== Metabolites in serum of control mice, positive-ion LC-MS ==

Serum was taken from control mice in a study of a mouse model of non-small cell lung cancer treated with gefitinib and the probiotic Lactobacillus rhamnosus GG. Small molecules were profiled by untargeted reverse-phase LC-MS in positive ion mode, which favours amines, amino acids and other basic compounds.

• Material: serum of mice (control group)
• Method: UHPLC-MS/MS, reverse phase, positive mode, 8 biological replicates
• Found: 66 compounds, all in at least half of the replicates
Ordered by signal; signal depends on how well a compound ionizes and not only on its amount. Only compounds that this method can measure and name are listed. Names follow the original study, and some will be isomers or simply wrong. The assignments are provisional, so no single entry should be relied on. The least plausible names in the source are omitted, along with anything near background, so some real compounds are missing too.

Phenylalanine; Tyrosine; Valine; Creatine; Methionine; Sphinganine; Pyroglutamic acid; gamma-Glu-Leu; Proline; Arginine; Xanthine; Carnitine; Corticosterone.
Methionine sulfoxide; Glutamine; Taurocholic acid; Taurine; Glutamic acid; gamma-Glu-Tyr; Urocanic acid; Taurodeoxycholic acid; Lysine; Nicotinic acid; Pipecolic acid; Histidine; Riboflavin.
Threonine; Hippuric acid; 5-Hydroxyindoleacetic acid; SDMA; Trigonelline; Biotin; Glutathione; 3-Hydroxy-3-methylglutaric acid; 1-Methylhistidine; Biliverdin; 1-Methyladenosine; S1P; Hypoxanthine.
4-Pyridoxic acid; Cytidine; Adenosine; Ergothioneine; cis-Aconitic acid; Leu-Pro; Ornithine; Cholic acid; Kynurenine; Glu-Glu; Anthranilic acid; Aspartic acid; Glu-Gln.
Palmitoylethanolamide; Indole-3-acetic acid; Serine; Leu-Ala; Pro-Hyp; 2-Aminoadipic acid; N1-Methyl-4-pyridone-3-carboxamide; Gly-Phe; 5'-Methylthioadenosine; Cholesterol; Cysteine-glutathione disulfide; Phenylacetylglutamine; 5-Hydroxylysine.
Asp-Phe.

Amino acids such as phenylalanine, tyrosine, valine and methionine lead the list, with creatine, carnitine and corticosterone, the main glucocorticoid of rodents, also prominent. Taurine-conjugated bile acids are detected, as is typical of mouse bile acid metabolism.